== Metabolites detected in mouse blood plasma by negative-mode reverse-phase LC-MS ==

Blood plasma was collected from mice fed a normal or high-fat diet, some of which were supplemented with the gut commensal Roseburia inulinivorans, a bacterium reported to be depleted in obesity. The study links this bacterium to the metabolite pantetheine, a precursor and breakdown product of coenzyme A. This page lists the compounds identified in untargeted negative-ion analysis across all of these animals together.

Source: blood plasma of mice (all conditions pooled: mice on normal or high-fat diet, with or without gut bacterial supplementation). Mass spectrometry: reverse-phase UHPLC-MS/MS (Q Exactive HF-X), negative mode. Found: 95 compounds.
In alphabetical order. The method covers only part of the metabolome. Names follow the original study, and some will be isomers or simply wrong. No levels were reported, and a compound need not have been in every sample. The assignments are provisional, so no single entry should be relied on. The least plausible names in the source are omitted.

  19,20-DiHDPA
  2-Hydroxybutyric acid
  2-Hydroxyisocaproic acid
  2-Oxoglutaric acid
  3,7-Dihydroxy-12-oxocholanoic acid
  3-Hydroxy-3-methylglutaric acid
  3-Hydroxybutyric acid
  3-Methyl-2-oxovaleric acid
  4-Hydroxyphenylacetic acid sulfate
  4-Pyridoxic acid
  5-Methyltetrahydrofolic acid
  Aconitic acid
  Adrenic acid
  Allantoin
  Anserine
  Arachidonic acid
  Azelaic acid
  Butyrylglycine
  CAR 14:1
  Cer 18:1;O2/24:1
  Citric acid
  Citrulline
  Deoxycholic acid
  Deoxyuridine
  Dihomo-gamma-linolenic acid
  Docosahexaenoic acid
  EPA
  FA 24:1
  gamma-Glu-Phe
  Glu-Ile
  Glu-Leu
  Gluconic acid
  Glutamic acid
  Glutamine
  Glutaric acid
  Glyceric acid
  Hippuric acid
  Histidine
  Hydroxyphenyllactic acid
  Indolelactic acid
  Indoxyl sulfate
  Isocitric acid
  Isovalerylglycine
  Ketoleucine
  Kynurenic acid
  LPC 14:0
  LPC 17:0
  LPC 18:0
  LPC 18:1
  LPC 18:2
  LPC 18:3
  LPC 20:4
  LPC 22:5
  LPC O-16:0
  LPE 16:0
  LPE 16:1
  LPE 18:0
  LPE 18:1
  LPE 18:2
  LPE 20:3
  LPE 22:5
  LPE P-18:0
  Malic acid
  Methylmalonic acid
  myo-Inositol
  omega-Muricholic acid
  p-Cresol sulfate
  PC 18:0_18:1
  PC 18:0_18:2
  PC 18:0_20:3
  PC 18:0_20:4
  PE 16:0_18:1
  PE 16:0_18:2
  PE 18:0_18:2
  PE 18:0_20:3
  PE P-18:0/18:1
  Phenol sulfate
  Phenylacetylglutamine
  Phenylacetylglycine
  Phenylalanine
  Phenyllactic acid
  Phenylpyruvic acid
  Pseudouridine
  Riboflavin
  Sebacic acid
  Suberic acid
  Succinic acid
  Taurine
  Tetradecanedioic acid
  Threonic acid
  Threonine
  Tyrosine
  Uridine
  Xanthosine
  Xanthurenic acid

The list spans central carbon metabolism (citric, isocitric, malic, succinic and 2-oxoglutaric acids), lysophospholipids and long-chain polyunsaturated fatty acids. Several gut microbial co-metabolites appear, including indoxyl sulfate, p-cresol sulfate, phenol sulfate, hippuric acid and phenylacetylglycine, alongside secondary and rodent-type bile acids such as deoxycholic and omega-muricholic acid.